Metabolites detected in a bovine Pasteurella multocida isolate by negative-mode reverse-phase LC-MS

Pasteurella multocida is a Gram-negative bacterium that causes respiratory disease in cattle. Cells of a capsular type A isolate from pneumonic beef cattle were grown in brain heart infusion broth to exponential phase, with no treatment, with a sub-inhibitory dose of the fluoroquinolone enrofloxacin, or with enrofloxacin plus the quorum-sensing signal N-hexanoyl-homoserine lactone. The cells were then extracted in methanol–water and profiled by untargeted LC-MS. The list gives the compounds named across all conditions together, without amounts.

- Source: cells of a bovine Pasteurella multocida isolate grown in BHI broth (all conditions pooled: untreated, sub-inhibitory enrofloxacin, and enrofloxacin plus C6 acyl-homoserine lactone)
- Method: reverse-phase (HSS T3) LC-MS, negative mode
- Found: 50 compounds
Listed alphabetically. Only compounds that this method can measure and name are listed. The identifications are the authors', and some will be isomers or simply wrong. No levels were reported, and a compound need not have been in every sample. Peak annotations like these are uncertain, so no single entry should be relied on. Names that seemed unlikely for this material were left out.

- 1,6-Anhydro-N-acetylmuramic acid
- 2-Phosphoglyceric acid
- 3-Phosphoglyceric acid
- 5'-Methylthioadenosine
- Acetyl-CoA
- Adenosine
- ADP
- Ala-Ala
- Asparagine
- ATP
- Citric acid
- Coenzyme A
- Dephospho-CoA
- FA 16:1
- FA 18:1
- FAD
- Glutathione
- Glutathione disulfide
- GMP
- Guanine
- Guanosine
- Hypoxanthine
- Isocitric acid
- Ketoleucine
- Leu-Val
- LPE 18:1
- Lysine
- Malic acid
- Methionine
- N-Acetylglutamic acid
- N-Formylmethionine
- NAD+
- NADP+
- Palmitic acid
- Pantetheine
- Pantothenic acid
- Phosphate
- Phosphoenolpyruvic acid
- Pyridoxal 5'-phosphate
- Pyruvic acid
- Riboflavin
- Succinic acid
- Threonine
- Tryptophan
- Tyrosine
- UDP-glucose
- UDP-N-acetylglucosamine
- UDP-N-acetylmuramic acid
- Uridine
- Xanthosine

The names cover central carbon metabolism (phosphoglycerates, phosphoenolpyruvate, pyruvate and TCA-cycle acids), nucleotides and their breakdown products, and cofactors such as NAD+, NADP+, FAD, coenzyme A and acetyl-CoA. Several are peptidoglycan precursors or recycling products, including UDP-N-acetylglucosamine, UDP-N-acetylmuramic acid and 1,6-anhydro-N-acetylmuramic acid, as expected for a Gram-negative cell wall. Because the list pools all treatments and gives no amounts, it says nothing about which condition a compound came from.